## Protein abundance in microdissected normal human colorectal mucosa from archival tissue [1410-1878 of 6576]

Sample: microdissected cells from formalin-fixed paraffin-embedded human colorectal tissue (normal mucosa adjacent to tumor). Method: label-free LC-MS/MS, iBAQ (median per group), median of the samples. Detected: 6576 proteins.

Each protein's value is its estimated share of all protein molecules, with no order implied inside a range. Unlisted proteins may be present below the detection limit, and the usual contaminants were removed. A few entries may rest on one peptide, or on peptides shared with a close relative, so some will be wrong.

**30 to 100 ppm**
A1BG (Alpha-1B-glycoprotein); A2M (Alpha-2-macroglobulin); ABCD3 (ATP-binding cassette sub-family D member 3); ABI1 (Abl interactor 1); ACAD8 (Isobutyryl-CoA dehydrogenase, mitochondrial); ACAD9 (Complex I assembly factor ACAD9, mitochondrial); ACOT9 (Acyl-coenzyme A thioesterase 9, mitochondrial); ACSF3 (Malonate--CoA ligase ACSF3, mitochondrial); ACSL3 (Fatty acid CoA ligase Acsl3); ACSM3 (Acyl-coenzyme A synthetase ACSM3, mitochondrial); ACTL6A (Actin-like protein 6A); ADRM1 (Proteasomal ubiquitin receptor ADRM1); ADSL (Adenylosuccinate lyase); ADSS2 (Adenylosuccinate synthetase isozyme 2); AFG2B (ATPase family gene 2 protein homolog B); ALDH16A1 (Aldehyde dehydrogenase family 16 member A1); ALDOC (Fructose-bisphosphate aldolase C); AMBP (Protein AMBP); ANP32E (Acidic leucine-rich nuclear phosphoprotein 32 family member E); AP2S1 (AP-2 complex subunit sigma); AP3B1 (AP-3 complex subunit beta-1); AP3S1 (AP-3 complex subunit sigma-1).
APOH (Beta-2-glycoprotein 1); APOO (MICOS complex subunit MIC26); APOOL (MICOS complex subunit MIC27); ARFGAP2 (ADP-ribosylation factor GTPase-activating protein 2); ARFGAP3 (ADP-ribosylation factor GTPase-activating protein 3); ARFIP2 (Arfaptin-2); ARHGEF16 (Rho guanine nucleotide exchange factor 16); ARL2 (ADP-ribosylation factor-like protein 2); ARL8A (ADP-ribosylation factor-like protein 8A); ARPC5L (Actin-related protein 2/3 complex subunit 5-like protein); ARRB1 (Beta-arrestin-1); ASPH (Aspartyl/asparaginyl beta-hydroxylase); ATAD3A (ATPase family AAA domain-containing protein 3A); ATG3 (Ubiquitin-like-conjugating enzyme ATG3); ATL3 (Atlastin-3); ATP13A1 (Endoplasmic reticulum transmembrane helix translocase); BAG1 (BAG family molecular chaperone regulator 1); BASP1 (Brain acid soluble protein 1); BET1L (BET1-like protein); BOLA3 (BolA-like protein 3); BPHL (Serine hydrolase BPHL); C1QA (Complement C1q subcomponent subunit A).
C1QB; C1QC (Complement C1q subcomponent subunit C); CA12 (Carbonic anhydrase 12); CAPN5 (Calpain-5); CARM1 (Histone-arginine methyltransferase CARM1); CARS2 (Probable cysteine--tRNA ligase, mitochondrial); CASP3 (Caspase-3); CBFB (Core-binding factor subunit beta); CBR3 (Carbonyl reductase [NADPH] 3); CCDC124 (Coiled-coil domain-containing protein 124); CCDC47 (PAT complex subunit CCDC47); CCDC6 (Coiled-coil domain-containing protein 6); CCS (Copper chaperone for superoxide dismutase); CD151 (CD151 antigen); CD2AP (CD2-associated protein); CD38 (ADP-ribosyl cyclase/cyclic ADP-ribose hydrolase 1); CD46 (Membrane cofactor protein); CD74 (HLA class II histocompatibility antigen gamma chain); CD81 (CD81 antigen); CD99 (CD99 antigen); CDC26 (Anaphase-promoting complex subunit CDC26); CHMP4B (Charged multivesicular body protein 4b).
CISD1 (CDGSH iron-sulfur domain-containing protein 1); CLPP (ATP-dependent Clp protease proteolytic subunit, mitochondrial); CLU (Clusterin); CLYBL (Citramalyl-CoA lyase, mitochondrial); CMA1 (Chymase); CMC1 (COX assembly mitochondrial protein homolog); CNN3 (Calponin-3); CNPY3 (Protein canopy homolog 3); COA5 (Cytochrome c oxidase assembly factor 5); COL14A1 (Collagen alpha-1(XIV) chain); COL6A1 (Collagen alpha-1(VI) chain); COMMD10 (COMM domain-containing protein 10); COPS2 (COP9 signalosome complex subunit 2); COQ7 (NADPH-dependent 3-demethoxyubiquinone 3-hydroxylase, mitochondrial); COQ8A (Atypical kinase COQ8A, mitochondrial); COX19 (Cytochrome c oxidase assembly protein COX19); COX20 (Cytochrome c oxidase assembly protein COX20, mitochondrial); CPNE1 (Copine-1); CPSF7 (Cleavage and polyadenylation specificity factor subunit 7); CPVL (Probable serine carboxypeptidase CPVL); CRAT (Carnitine O-acetyltransferase); CRKL (Crk-like protein).
CSDE1 (Cold shock domain-containing protein E1); CSK (Tyrosine-protein kinase CSK); CSNK1A1 (Casein kinase I isoform alpha); CSTF2 (Cleavage stimulation factor subunit 2); CTBP1 (C-terminal-binding protein 1); CTNNBIP1 (Beta-catenin-interacting protein 1); CTSC (Dipeptidyl peptidase 1); CTSH (Pro-cathepsin H); CTSL (Procathepsin L); CWC15 (Spliceosome-associated protein CWC15 homolog); CYP20A1 (Cytochrome P450 20A1); CYP2U1 (Cytochrome P450 2U1); CYRIB (CYFIP-related Rac1 interactor B); CYSTM1 (Cysteine-rich and transmembrane domain-containing protein 1); DAP3 (Small ribosomal subunit protein mS29); DBT (Lipoamide acyltransferase component of branched-chain alpha-keto acid dehydrogenase complex, mitochondrial); DCPS (m7GpppX diphosphatase); DCTN2 (Dynactin subunit 2); DDRGK1 (DDRGK domain-containing protein 1); DDX19A (ATP-dependent RNA helicase DDX19A); DERA (Deoxyribose-phosphate aldolase); DERL2 (Derlin-2).
DGLUCY (D-glutamate cyclase, mitochondrial); DGUOK (Deoxyguanosine kinase, mitochondrial); DHRS7B (Dehydrogenase/reductase SDR family member 7B); DNAJA1 (DnaJ homolog subfamily A member 1); DNAJC3 (DnaJ homolog subfamily C member 3); DNAJC7 (DnaJ homolog subfamily C member 7); DNASE2 (Deoxyribonuclease-2-alpha); DNM1L (Dynamin-1-like protein); DNPH1 (5-hydroxymethyl-dUMP N-hydrolase); DPM1 (Dolichol-phosphate mannosyltransferase subunit 1); DPP7 (Dipeptidyl peptidase 2); DPYSL3 (Dihydropyrimidinase-related protein 3); DSC2 (Desmocollin-2); DSG2 (Desmoglein-2); DSP (Desmoplakin); DTYMK (Thymidylate kinase); DUT (Deoxyuridine 5'-triphosphate nucleotidohydrolase, mitochondrial); EFEMP1 (EGF-containing fibulin-like extracellular matrix protein 1); EFTUD2 (116 kDa U5 small nuclear ribonucleoprotein component); EHD1 (EH domain-containing protein 1); EHD2 (EH domain-containing protein 2); EHHADH (Peroxisomal bifunctional enzyme).
EIF2AK2 (Interferon-induced, double-stranded RNA-activated protein kinase); EIF3M (Eukaryotic translation initiation factor 3 subunit M); EIF4B (Eukaryotic translation initiation factor 4B); EIF4EBP2 (Eukaryotic translation initiation factor 4E-binding protein 2); EIF4G2 (Eukaryotic translation initiation factor 4 gamma 2); EMC6 (ER membrane protein complex subunit 6); ENO2 (Gamma-enolase); ERAP1 (Endoplasmic reticulum aminopeptidase 1); ERLIN1 (Erlin-1); ERLIN2 (Erlin-2); ERMP1 (Endoplasmic reticulum metallopeptidase 1); ESRP1 (Epithelial splicing regulatory protein 1); F11R (Junctional adhesion molecule A); FAM120A (Constitutive coactivator of PPAR-gamma-like protein 1); FAM3C (Protein FAM3C); FAM98B (Protein FAM98B); FBLN1 (Fibulin-1); FBP1 (Fructose-1,6-bisphosphatase 1); FBP2 (Fructose-1,6-bisphosphatase isozyme 2); FCER1G (High affinity immunoglobulin epsilon receptor subunit gamma); FDXR (NADPH:adrenodoxin oxidoreductase, mitochondrial); FERMT1 (Fermitin family homolog 1).
FHL2 (Four and a half LIM domains protein 2); FLOT2 (Flotillin-2); FUBP3 (Far upstream element-binding protein 3); FUNDC2 (FUN14 domain-containing protein 2); FXN (Frataxin, mitochondrial); GABARAPL2 (Gamma-aminobutyric acid receptor-associated protein-like 2); GADD45GIP1 (Large ribosomal subunit protein mL64); GALK1 (Galactokinase); GALK2 (N-acetylgalactosamine kinase); GALNT12 (Polypeptide N-acetylgalactosaminyltransferase 12); GALNT3 (Polypeptide N-acetylgalactosaminyltransferase 3); GALNT7 (N-acetylgalactosaminyltransferase 7); GC (Vitamin D-binding protein); GCA (Grancalcin); GCDH (Glutaryl-CoA dehydrogenase, mitochondrial); GCG (Pro-glucagon); GCSH (Glycine cleavage system H protein, mitochondrial); GET3 (ATPase GET3); GIPC1 (PDZ domain-containing protein GIPC1); GIPC2 (PDZ domain-containing protein GIPC2); GLB1 (Beta-galactosidase); GLRX5 (Glutaredoxin-related protein 5, mitochondrial).
GLUL (Glutamine synthetase); GNA11 (Guanine nucleotide-binding protein subunit alpha-11); GNAI3 (Guanine nucleotide-binding protein G(i) subunit alpha-3); GNE (Bifunctional UDP-N-acetylglucosamine 2-epimerase/N-acetylmannosamine kinase); GOLPH3 (Golgi phosphoprotein 3); GOSR1 (Golgi SNAP receptor complex member 1); GPX3 (Glutathione peroxidase 3); GPX4 (Phospholipid hydroperoxide glutathione peroxidase GPX4); GRPEL1 (GrpE protein homolog 1, mitochondrial); GSDMB (Gasdermin-B); GSKIP (GSK3B-interacting protein); GSTM3 (Glutathione S-transferase Mu 3); GUK1 (Guanylate kinase); HAX1 (HCLS1-associated protein X-1); HDHD5 (Haloacid dehalogenase-like hydrolase domain-containing 5); HINT3 (Adenosine 5'-monophosphoramidase HINT3); HMGN5 (High mobility group nucleosome-binding domain-containing protein 5); HRG (Histidine-rich glycoprotein); HSPA2 (Heat shock-related 70 kDa protein 2); HSPG2 (Basement membrane-specific heparan sulfate proteoglycan core protein); IARS1 (Isoleucine--tRNA ligase, cytoplasmic); IDE (Insulin-degrading enzyme).
IDH3G (Isocitrate dehydrogenase [NAD] subunit gamma, mitochondrial); IFI30 (Gamma-interferon-inducible lysosomal thiol reductase); IGF2BP2 (Insulin-like growth factor 2 mRNA-binding protein 2); IGLL5 (Immunoglobulin lambda-like polypeptide 5); IL18 (Interleukin-18); IMPA2 (Inositol monophosphatase 2); ITM2C (Integral membrane protein 2C); JAGN1 (Protein jagunal homolog 1); KNG1 (Kininogen-1); KTN1 (Kinectin); L1TD1 (LINE-1 type transposase domain-containing protein 1); LACTB (Serine beta-lactamase-like protein LACTB, mitochondrial); LAD1 (Ladinin-1); LAMP1 (Lysosome-associated membrane glycoprotein 1); LAMP2 (Lysosome-associated membrane glycoprotein 2); LAMTOR5 (Ragulator complex protein LAMTOR5); LANCL1 (Glutathione S-transferase LANCL1); LARS1 (Leucine--tRNA ligase, cytoplasmic); LCN2 (Neutrophil gelatinase-associated lipocalin); LHPP (Phospholysine phosphohistidine inorganic pyrophosphate phosphatase); LIMS1 (LIM and senescent cell antigen-like-containing domain protein 1); LPCAT2 (Lysophosphatidylcholine acyltransferase 2).
LPCAT3 (Lysophospholipid acyltransferase 5); LPP (Lipoma-preferred partner); LRRC47 (Leucine-rich repeat-containing protein 47); LSM1 (U6 snRNA-associated Sm-like protein LSm1); LSR (Lipolysis-stimulated lipoprotein receptor); LTF (Lactotransferrin); LUC7L2 (Putative RNA-binding protein Luc7-like 2); LYPLA2 (Acyl-protein thioesterase 2); LYPLAL1 (Lysophospholipase-like protein 1); LYRM4 (LYR motif-containing protein 4); LYRM7 (Complex III assembly factor LYRM7); LZIC (Protein LZIC); MAP7 (Ensconsin); MAPK3 (Mitogen-activated protein kinase 3); MAPKAPK5 (MAP kinase-activated protein kinase 5); MAPRE2 (Microtubule-associated protein RP/EB family member 2); MARCKSL1 (MARCKS-related protein); MARS1 (Methionine--tRNA ligase, cytoplasmic); MCCC1 (Methylcrotonoyl-CoA carboxylase subunit alpha, mitochondrial); MFAP4 (Microfibril-associated glycoprotein 4); MISP (Mitotic interactor and substrate of PLK1); MMGT1 (ER membrane protein complex subunit 5).
MNDA (Myeloid cell nuclear differentiation antigen); MOGS (Mannosyl-oligosaccharide glucosidase); MRPL15 (Large ribosomal subunit protein uL15m); MRPL16 (Large ribosomal subunit protein uL16m); MRPL2 (Large ribosomal subunit protein uL2m); MRPL22 (Large ribosomal subunit protein uL22m); MRPL28 (Large ribosomal subunit protein bL28m); MRPL30 (Large ribosomal subunit protein uL30m); MRPL33 (Large ribosomal subunit protein bL33m); MRPL38 (Large ribosomal subunit protein mL38); MRPL42 (Large ribosomal subunit protein mL42); MRPL9 (Large ribosomal subunit protein bL9m); MRPS15 (Small ribosomal subunit protein uS15m); MRPS16 (Small ribosomal subunit protein bS16m); MRPS18A (Large ribosomal subunit protein mL66); MRPS2 (Small ribosomal subunit protein uS2m); MRPS21 (Small ribosomal subunit protein bS21m); MRPS24 (Small ribosomal subunit protein uS3m); MRPS26 (Small ribosomal subunit protein mS26); MRPS33 (Small ribosomal subunit protein mS33); MRPS35 (Small ribosomal subunit protein mS35); MRPS5 (Small ribosomal subunit protein uS5m).
MSI2 (RNA-binding protein Musashi homolog 2); MT-ATP8 (ATP synthase F(0) complex subunit 8); MTRES1 (Mitochondrial transcription rescue factor 1); MUC13 (Mucin-13); MVD (Diphosphomevalonate decarboxylase); MYO1E (Unconventional myosin-Ie); MYO6 (Unconventional myosin-VI); NADK2 (NAD kinase 2, mitochondrial); NADSYN1 (Glutamine-dependent NAD(+) synthetase); NAGA (Alpha-N-acetylgalactosaminidase); NAPG (Gamma-soluble NSF attachment protein); NASP (Nuclear autoantigenic sperm protein); NAXD (ATP-dependent (S)-NAD(P)H-hydrate dehydratase); NCBP2 (Nuclear cap-binding protein subunit 2); NCKAP1 (Nck-associated protein 1); NCLN (BOS complex subunit NCLN); NDUFAF3 (NADH dehydrogenase [ubiquinone] 1 alpha subcomplex assembly factor 3); NDUFAF4 (NADH dehydrogenase [ubiquinone] 1 alpha subcomplex assembly factor 4); NDUFS2 (NADH dehydrogenase [ubiquinone] iron-sulfur protein 2, mitochondrial); NDUFS6 (NADH dehydrogenase [ubiquinone] iron-sulfur protein 6, mitochondrial); NFU1 (NFU1 iron-sulfur cluster scaffold homolog, mitochondrial); NHP2 (H/ACA ribonucleoprotein complex subunit 2).
NIF3L1 (NIF3-like protein 1); NOP58 (Nucleolar protein 58); NQO1 (NAD(P)H dehydrogenase [quinone] 1); NSUN2 (RNA cytosine C(5)-methyltransferase NSUN2); NT5C (5'(3')-deoxyribonucleotidase, cytosolic type); NTPCR (Cancer-related nucleoside-triphosphatase); OPA1 (Dynamin-like GTPase OPA1, mitochondrial); ORM2 (Alpha-1-acid glycoprotein 2); OSBP (Oxysterol-binding protein 1); OTUB1 (Ubiquitin thioesterase OTUB1); OXA1L (Mitochondrial inner membrane protein OXA1L); OXSR1 (Serine/threonine-protein kinase OSR1); PABPC4 (Polyadenylate-binding protein 4); PAFAH1B2 (Platelet-activating factor acetylhydrolase IB subunit alpha2); PAFAH1B3 (Platelet-activating factor acetylhydrolase IB subunit alpha1); PARVA (Alpha-parvin); PBLD (Phenazine biosynthesis-like domain-containing protein); PCK1 (Phosphoenolpyruvate carboxykinase, cytosolic [GTP]); PCYT1A (Choline-phosphate cytidylyltransferase A); PDCD10 (Programmed cell death protein 10); PDCD6 (Programmed cell death protein 6); PDIA5 (Protein disulfide-isomerase A5).
PDLIM5 (PDZ and LIM domain protein 5); PEX1 (Peroxisomal ATPase PEX1); PEX11B (Peroxisomal membrane protein 11B); PFKFB2 (6-phosphofructo-2-kinase/fructose-2,6-bisphosphatase 2); PFKP (ATP-dependent 6-phosphofructokinase, platelet type); PHF5A (PHD finger-like domain-containing protein 5A); PIN4 (Peptidyl-prolyl cis-trans isomerase NIMA-interacting 4); PIP4K2C (Phosphatidylinositol 5-phosphate 4-kinase type-2 gamma); PKP3 (Plakophilin-3); PLBD1 (Phospholipase B-like 1); PLD3 (5'-3' exonuclease PLD3); PLEC (Plectin); PLIN3 (Perilipin-3); PLSCR1 (Phospholipid scramblase 1); PLXNA1 (Plexin-A1); POLR2E (DNA-directed RNA polymerases I, II, and III subunit RPABC1); POLR2K (DNA-directed RNA polymerases I, II, and III subunit RPABC4); PPID (Peptidyl-prolyl cis-trans isomerase D); PPM1G (Protein phosphatase 1G); PPME1 (Protein phosphatase methylesterase 1); PPP1R2 (Protein phosphatase inhibitor 2); PPP2R5E (Serine/threonine-protein phosphatase 2A 56 kDa regulatory subunit epsilon isoform).
PREP (Prolyl endopeptidase); PRKRA (Interferon-inducible double-stranded RNA-dependent protein kinase activator A); PRPS1 (Ribose-phosphate pyrophosphokinase 1); PRPS2 (Ribose-phosphate pyrophosphokinase 2); PSIP1 (PC4 and SFRS1-interacting protein); PSMD5 (26S proteasome non-ATPase regulatory subunit 5); PSMD6 (26S proteasome non-ATPase regulatory subunit 6); PSMD8 (26S proteasome non-ATPase regulatory subunit 8); PTGES2 (Prostaglandin E synthase 2); PTGFRN (Prostaglandin F2 receptor negative regulator); PTPN1 (Tyrosine-protein phosphatase non-receptor type 1); PTPN6 (Tyrosine-protein phosphatase non-receptor type 6); PTTG1IP (Pituitary tumor-transforming gene 1 protein-interacting protein); PUDP (Pseudouridine-5'-phosphatase); PURB (Transcriptional regulator protein Pur-beta); QSOX1 (Sulfhydryl oxidase 1); RAB1B (Ras-related protein Rab-1B); RAB22A (Ras-related protein Rab-22A); RAB27B (Ras-related protein Rab-27B); RAB4A (Ras-related protein Rab-4A); RAB5B (Ras-related protein Rab-5B); RAB9A (Ras-related protein Rab-9A).
RABL3 (Rab-like protein 3); RAC2 (Ras-related C3 botulinum toxin substrate 2); RAP1B (Ras-related protein Rap-1b); RAP2C (Ras-related protein Rap-2c); RARRES2 (Retinoic acid receptor responder protein 2); RBM39 (RNA-binding protein 39); RBM4 (RNA-binding protein 4); RBX1 (E3 ubiquitin-protein ligase RBX1); RDH11 (Retinol dehydrogenase 11); REXO2 (Oligoribonuclease, mitochondrial); RMDN3 (Regulator of microtubule dynamics protein 3); RNASE4 (Ribonuclease 4); RNF126 (E3 ubiquitin-protein ligase RNF126); ROMO1 (Reactive oxygen species modulator 1); RP2 (Protein XRP2); RPA1 (Replication protein A 70 kDa DNA-binding subunit); RPA2 (Replication protein A 32 kDa subunit); RPS6KA3 (Ribosomal protein S6 kinase alpha-3); S100A12 (Protein S100-A12); S100A2 (Protein S100-A2); SACM1L (Phosphatidylinositol-3-phosphatase SAC1); SAFB (Scaffold attachment factor B1).
SCCPDH (Saccharopine dehydrogenase-like oxidoreductase); SCFD1 (Sec1 family domain-containing protein 1); SCO1 (Protein SCO1 homolog, mitochondrial); SCPEP1 (Retinoid-inducible serine carboxypeptidase); SDC4 (Syndecan-4); SDF4; SEC62 (Translocation protein SEC62); SEC63 (Translocation protein SEC63 homolog); SERF2 (Small EDRK-rich factor 2); SF1 (Splicing factor 1); SF3A1 (Splicing factor 3A subunit 1); SF3A3 (Splicing factor 3A subunit 3); SF3B3 (Splicing factor 3B subunit 3); SF3B6 (Splicing factor 3B subunit 6); SFXN1 (Sideroflexin-1); SFXN3 (Sideroflexin-3); SGPL1 (Sphingosine-1-phosphate lyase 1); SH3BGRL2 (SH3 domain-binding glutamic acid-rich-like protein 2); SH3BP1 (SH3 domain-binding protein 1); SH3GLB2 (Endophilin-B2); SLC12A2 (Solute carrier family 12 member 2); SLC1A5 (Neutral amino acid transporter B(0)).
SLC25A12 (Electrogenic aspartate/glutamate antiporter SLC25A12, mitochondrial); SLC25A22 (Mitochondrial glutamate carrier 1); SLC30A7 (Zinc transporter 7); SMC1A (Structural maintenance of chromosomes protein 1A); SMIM12 (Small integral membrane protein 12); SNAPIN (SNARE-associated protein Snapin); SNF8 (Vacuolar-sorting protein SNF8); SNX1 (Sorting nexin-1); SRM (Spermidine synthase); SRPRA (Signal recognition particle receptor subunit alpha); SRSF9 (Serine/arginine-rich splicing factor 9); ST14 (Suppressor of tumorigenicity 14 protein); ST6GALNAC1 (Alpha-N-acetylgalactosaminide alpha-2,6-sialyltransferase 1); ST6GALNAC6 (Alpha-N-acetylgalactosaminide alpha-2,6-sialyltransferase 6); STAT1 (Signal transducer and activator of transcription 1-alpha/beta); STAU1 (Double-stranded RNA-binding protein Staufen homolog 1); STK24 (Serine/threonine-protein kinase 24); STK26 (Serine/threonine-protein kinase 26); STOM (Stomatin); STOML2 (Stomatin-like protein 2, mitochondrial); STX5 (Syntaxin-5); SUGT1 (Protein SGT1 homolog).
SUMO1 (Small ubiquitin-related modifier 1); TACO1 (Translational activator of cytochrome c oxidase 1); TDP2 (Tyrosyl-DNA phosphodiesterase 2); TGOLN2 (Trans-Golgi network integral membrane protein 2); THEM6 (Protein THEM6); TIAL1 (Nucleolysin TIAR); TIPRL (TIP41-like protein); TKFC (Triokinase/FMN cyclase); TM9SF2 (Transmembrane 9 superfamily member 2); TM9SF3 (Transmembrane 9 superfamily member 3); TM9SF4 (Transmembrane 9 superfamily member 4); TMEM123 (Porimin); TMEM126A (Transmembrane protein 126A); TMEM19 (Transmembrane protein 19); TMEM205 (Transmembrane protein 205); TMEM238 (Transmembrane protein 238); TMEM97 (Sigma intracellular receptor 2); TMT1B (Thiol S-methyltransferase TMT1B); TOMM22 (Mitochondrial import receptor subunit TOM22 homolog); TOP1 (DNA topoisomerase 1); TPP2 (Tripeptidyl-peptidase 2); TRMT10C (tRNA methyltransferase 10 homolog C).
TSG101 (Tumor susceptibility gene 101 protein); TSNAX (Translin-associated protein X); TSPAN13 (Tetraspanin-13); TSPAN6 (Tetraspanin-6); TTLL12 (Tubulin--tyrosine ligase-like protein 12); TUBA1B (Tubulin alpha-1B chain); TWF2 (Twinfilin-2); TXNRD1 (Thioredoxin reductase 1, cytoplasmic); UAP1 (UDP-N-acetylhexosamine pyrophosphorylase); UBA2 (SUMO-activating enzyme subunit 2); UBE2E1 (Ubiquitin-conjugating enzyme E2 E1); UBE2J1 (Ubiquitin-conjugating enzyme E2 J1); UBE2L6 (Ubiquitin/ISG15-conjugating enzyme E2 L6); UBE2V2 (Ubiquitin-conjugating enzyme E2 variant 2); UBL4A (Ubiquitin-like protein 4A); UBXN1 (UBX domain-containing protein 1); UFC1 (Ubiquitin-fold modifier-conjugating enzyme 1); UMPS (Uridine 5'-monophosphate synthase); UPF1 (Regulator of nonsense transcripts 1); UQCR10 (Cytochrome b-c1 complex subunit 9); VILL (Villin-like protein); VPS36 (Vacuolar protein-sorting-associated protein 36).
VTI1B (Vesicle transport through interaction with t-SNAREs homolog 1B); VTN (Vitronectin); VWA5A (von Willebrand factor A domain-containing protein 5A); YIPF5 (Protein YIPF5); YTHDF3 (YTH domain-containing family protein 3); ZNF207 (BUB3-interacting and GLEBS motif-containing protein ZNF207); ZNF706 (Zinc finger protein 706).